== Arabinose ==

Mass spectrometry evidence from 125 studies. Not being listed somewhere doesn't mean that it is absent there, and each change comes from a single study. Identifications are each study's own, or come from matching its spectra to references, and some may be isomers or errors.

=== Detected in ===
  blood plasma (Homo sapiens); 13 studies
  feces (Homo sapiens); 12 studies
  feces (Mus musculus); 11 studies
  blood serum (Homo sapiens); 7 studies
  blood serum (Mus musculus); 4 studies
  cecal contents (Mus musculus); 4 studies
  urine (Homo sapiens); 3 studies
  leaf (Nicotiana tabacum); 3 studies
  root (Arabidopsis thaliana); 2 studies
  seed (Arabidopsis thaliana); 2 studies
  breast milk (Homo sapiens); 2 studies
  blood plasma (Mus musculus); 2 studies
  urine (Rattus norvegicus); 2 studies
  cultured cells (Staphylococcus aureus); 2 studies
  cultured cells (Alexandrium sp.); 1 study
  cultured cells (Amphidinium sp.); 1 study
  seedling (Arabidopsis thaliana); 1 study
  leaf (Arabidopsis thaliana); 1 study
  shoot (Arabidopsis thaliana); 1 study
  aerial parts (Arabidopsis thaliana); 1 study
  conidia (Aspergillus nidulans); 1 study
  fruiting body (Auricularia heimuer); 1 study
  taproot (Beta vulgaris); 1 study
  rumen fluid (Bos taurus); 1 study
  milk (Bos taurus); 1 study
  leaf (Bougainvillea spectabilis); 1 study
  leaf (Camellia sinensis); 1 study
  feces (Cervus elaphus); 1 study
  cultured cells (Chaetoceros sp.); 1 study
  seed (Chenopodium quinoa); 1 study
  cultured cells (Chlamydomonas reinhardtii); 1 study
  needle (Cryptomeria fortunei); 1 study
  leaf (Cucumis sativus); 1 study
  tuber (Dioscorea polystachya); 1 study
  cultured cells (Ditylum sp.); 1 study
  cultured cells (Dunaliella sp.); 1 study
  cultured cells (Escherichia coli); 1 study
  feces (Felis catus); 1 study
  cecal contents (Gallus gallus); 1 study
  fruit peel (Garcinia mangostana); 1 study
  fruit flesh (Garcinia mangostana); 1 study
  root (Glycine max); 1 study
  meconium (Homo sapiens); 1 study
  glioblastoma xenograft (Homo sapiens with Mus musculus); 1 study
  bud (Lycium barbarum); 1 study
  fruit flesh (Malus domestica); 1 study
  seed (Medicago truncatula); 1 study
  root (Monochasma savatieri); 1 study
  intestinal contents (Mus musculus); 1 study
  gut contents (Mus musculus); 1 study
  fetal serum (Mus musculus); 1 study
  brain (Mus musculus); 1 study
  striatum (Mus musculus); 1 study
  leaf (Nicotiana tabacum with Enterobacter hormaechei); 1 study
  grain (Oryza sativa); 1 study
  leaf (Osmanthus fragrans); 1 study
  colonic contents (Ovis aries); 1 study
  feces (Ovis aries); 1 study
  fibrous root (Panax notoginseng); 1 study
  root (Panicum virgatum with Laccaria bicolor); 1 study
  mycelium (Penicillium italicum); 1 study
  cultured cells (Phaeodactylum tricornutum); 1 study
  leaf (Pisum sativum); 1 study
  leaf (Populus deltoides); 1 study
  phloem (Populus deltoides); 1 study
  cultured cells (Prymnesium sp.); 1 study
  cecal content (Rattus norvegicus); 1 study
  feces (Rattus norvegicus); 1 study
  kidney (Rattus norvegicus); 1 study
  ovary (Solanum lycopersicum); 1 study
  leaf (Solanum tuberosum); 1 study
  seed (Sorghum bicolor); 1 study
  blood serum (Sus scrofa); 1 study
  cultured cells (Synechococcus sp.); 1 study
  cultured cells (Thalassiosira sp.); 1 study
  fruiting body (Tremella fuciformis); 1 study
  spike (Triticum aestivum); 1 study
  cane (Vitis vinifera); 1 study
  leaf (Vitis vinifera); 1 study
  leaf (Withania somnifera); 1 study
  rhizosphere (microbial community); 1 study
  rhizosphere soil (microbial community); 1 study
  compost (microbial community with Agaricus bisporus); 1 study
  rhizosphere soil (microbial community with Glycine max); 1 study

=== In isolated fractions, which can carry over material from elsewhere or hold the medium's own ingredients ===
  cultured cells, culture medium (Aspergillus fumigatus); 1 study
  flower, culture medium (Dendrobium officinale); 1 study
  cultured cells, culture medium (Lacticaseibacillus rhamnosus); 1 study
  cultured cells, culture medium (Limosilactobacillus fermentum); 1 study

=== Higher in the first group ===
  cecal contents of female C57BL/6N mice; Lactobacillus xujianguonis HT111-2 vs no treatment, both with DSS colitis: 4.9x (n=6)
  cecal contents of female C57BL/6N mice; Lactobacillus xujianguonis 06-2 vs no treatment, both with DSS colitis: 3.1x (n=6)
  cells of the clinical Escherichia coli isolate B36; pooled human serum vs RPMI medium (2 h): 1.9x (n=6)
  feces of Collaborative Cross mice; 8 weeks after transfer to LBNL (LBNL chow) vs at UNC (UNC chow): 1.8x (n=48)
  mature unmilled grains of Asian rice (Oryza sativa) varieties; black rice varieties vs brown rice varieties: 1.7x (n=4)
  leaves of field-grown Vitis vinifera 'Malvasia Fina' vines; esca scorched leaves vs healthy vines: 1.5x (n=6)
  leaves of field-grown Vitis vinifera 'Malvasia Fina' vines; esca scorched vs chlorotic leaves: 1.8x (n=6)
  youngest fully developed leaves of pea (Pisum sativum cv. Finale) plants grown under phosphate deficiency; 56 days (pod filling) vs 42 days (flowering), uninoculated: 3.2x (n=6)
  roots of soybean (Glycine max) plants; salt stress vs untreated: 3.3x (n=4)
  non-dormant imbibed seeds of Arabidopsis thaliana; 27 h vs 15 h imbibition, Col seeds: 3.2x (n=3)
  taproots of greenhouse-grown sugarbeet (Beta vulgaris) plants; 120 d storage at 5 °C vs at harvest: 1.7x (n=6)
  taproots of greenhouse-grown sugarbeet (Beta vulgaris) plants; 40 d storage at 12 °C vs at harvest: 2.7x (n=6)
  taproots of greenhouse-grown sugarbeet (Beta vulgaris) plants; 120 d storage at 12 °C vs at harvest: 2.8x (n=6)

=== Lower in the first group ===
  EDTA blood plasma of adults; transplant recipients without GvHD (day 90) vs healthy sibling donors: 2.2x (n=31)
  EDTA blood plasma of adults; transplant recipients at acute GvHD onset vs healthy sibling donors: 2.3x (n=12)
  cecal contents of female C57BL/6N mice; DSS-induced colitis vs normal control: 3.5x (n=6)
  Staphylococcus aureus strain BPH2760 cells; human serum vs RPMI medium: 1.8x (n=6)
  Staphylococcus aureus strain BPH2819 cells; human serum vs RPMI medium: 2.3x (n=6)
  Staphylococcus aureus strain BPH2900 cells; human serum vs RPMI medium: 3.5x (n=6)
  Staphylococcus aureus strain BPH2986 cells; human serum vs RPMI medium: 3.1x (n=6)
  embryos of developing Juglans mandshurica fruit; 70 vs 30 days after pollination: 6.4x (n=3)
  embryos of developing Juglans mandshurica fruit; 90 vs 30 days after pollination: 13x (n=3)
  human stool; post-cholecystectomy diarrhea vs healthy: 2.2x (n=17)
  ovaries of Solanum lycopersicum cv. Micro-Tom plants; procera mutant vs wild type, at anthesis: 1.8x (n=6)
  ovaries of Solanum lycopersicum cv. Micro-Tom plants; procera mutant vs wild type, unpollinated, 2 days after anthesis: 2.5x (n=6)
  ovaries of Solanum lycopersicum cv. Micro-Tom plants; procera mutant vs wild type, unpollinated, 4 days after anthesis: 1.5x (n=6)
  whole 11-day-old Arabidopsis thaliana seedlings grown on agar plates; 200 mM NaCl (24 h) vs no NaCl, wild type: 7.6x (n=3)
  whole 11-day-old Arabidopsis thaliana seedlings grown on agar plates; ahp2,3,5 triple mutant vs wild type, both 200 mM NaCl for 24 h: 2x (n=3)
  treated spikelets with rachis from flowering ears of Triticum aestivum; deoxynivalenol vs water mock at 48 h, near-isogenic line C1: 1.9x (n=5)